Cer 18:1;O3/24:0

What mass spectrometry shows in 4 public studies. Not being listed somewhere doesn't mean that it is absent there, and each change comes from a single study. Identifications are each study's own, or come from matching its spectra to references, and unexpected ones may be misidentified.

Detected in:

- root (Arabidopsis thaliana)	2 studies
- seed (Arabidopsis thaliana)	1 study
- shoot (Arabidopsis thaliana)	1 study
- seed (Chenopodium album)	1 study
- seed (Chenopodium formosanum)	1 study
- seed (Chenopodium quinoa)	1 study

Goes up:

- ire1a ire1b double mutant vs wild type, both on tunicamycin, in shoots of 14-day-old Arabidopsis thaliana seedlings grown in vitro: 1.8× (n=6)
- tunicamycin (100 ng/ml) vs DMSO, ire1a ire1b double mutant, in shoots of 14-day-old Arabidopsis thaliana seedlings grown in vitro: 1.7× (n=6)